**Reverse-phase LC-MS metabolites in feces of pregnant mice on a normal diet (bile acid- and fatty acid-rich acquisition)**

Feces from untreated pregnant mice on a normal diet were analysed by reverse-phase liquid chromatography coupled to high-resolution Orbitrap mass spectrometry. They are the control group in a study of maternal folate deficiency, induced by a low-folate diet plus the folate antagonist methotrexate, and its links to gut microbes and fetal neural tube defects.

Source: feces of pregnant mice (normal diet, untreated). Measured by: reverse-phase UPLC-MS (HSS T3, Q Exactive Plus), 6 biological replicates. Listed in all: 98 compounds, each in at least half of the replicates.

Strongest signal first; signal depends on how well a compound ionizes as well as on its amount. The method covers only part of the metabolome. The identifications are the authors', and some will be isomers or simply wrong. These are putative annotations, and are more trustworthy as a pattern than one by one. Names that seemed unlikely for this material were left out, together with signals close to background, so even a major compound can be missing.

  Deoxycholic acid
  FA 22:6
  omega-Muricholic acid
  LPC 16:0
  LPE 18:2
  LPE 18:1
  LPE 18:0
  LPC 20:4
  12alpha-Hydroxy-3-oxo-5beta-cholanoic acid
  7-Ketodeoxycholic acid
  LPC 18:1
  LPC 18:0
  LPC P-16:0
  LPE 20:4
  EPA
  LPC 22:6
  LPE 22:6
  FA 22:4
  FA 22:5
  N-Acetylneuraminic acid
  Maltose
  Glucose
  Taurochenodeoxycholic acid
  FA 20:3
  Glucuronic acid
  Docosapentaenoic acid
  LPC O-18:0
  LPE 16:1
  Glycerophosphoethanolamine
  9-HODE
  LPC 16:1
  Phenylalanine
  Phenyllactic acid
  Thymidine
  LPI 20:4
  Uridine
  Pantothenic acid
  LPI 16:0
  Citric acid
  Uric acid
  Pseudouridine
  3-Hydroxy-3-methylglutaric acid
  Tryptophan
  Xanthosine
  N-Glycolylneuraminic acid
  Kynurenic acid
  Phytosphingosine
  Deoxyinosine
  Deoxyuridine
  Ferulic acid
  Phenylacetylglutamine
  FA 20:2
  UMP
  AMP
  4-Hydroxycinnamic acid
  Riboflavin
  N-Acetylleucine
  4-Pyridoxic acid
  GMP
  Tyrosine
  LPC 14:0
  Taurolithocholic acid
  Indole-3-carboxaldehyde
  LPI 18:1
  5'-Methylthioadenosine
  Indoxyl sulfate
  Adenosine
  4'-Phosphopantothenic acid
  4-Hydroxyphenylacetic acid
  Indolelactic acid
  3-Hydroxyphenylacetic acid
  CAR 18:1
  Leu-Phe
  3-Hydroxymyristic acid
  Leu-Tyr
  Ser-Thr
  Leu-Asn
  Leu-Asp
  4-Ethylphenyl sulfate
  N-Acetyltryptophan
  N-Acetyltyrosine
  Thr-Leu
  Leu-Thr
  CAR 18:2
  Phe-Ser
  Leu-Gln
  Ala-Phe
  Thr-Phe
  Phe-Pro
  Phe-Phe
  Ala-Lys
  Ser-Lys
  Met-Gly
  Thr-Lys
  Ala-Val
  Pro-Met
  Pro-Arg
  Thr-Trp

Bile acids modified by gut bacteria rank near the top, led by deoxycholic acid and omega-muricholic acid, a muricholic acid typical of rodents, along with 7-ketodeoxycholic acid. Polyunsaturated fatty acids, led by FA 22:6 in second place, and lysophospholipids are also prominent.